Title: CL 74:8

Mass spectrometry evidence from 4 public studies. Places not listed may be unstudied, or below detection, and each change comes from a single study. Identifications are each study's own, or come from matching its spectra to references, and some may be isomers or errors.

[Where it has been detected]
heart left ventricle (Homo sapiens)  1 study
skin fibroblasts (Homo sapiens)  1 study
gastrocnemius muscle (Mus musculus)  1 study
heart (Mus musculus)  1 study
RAW264.7 cells (Mus musculus)  1 study

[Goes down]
heart of mice | Taz knockout vs wild type, both on control chow | 2.6× (n=6)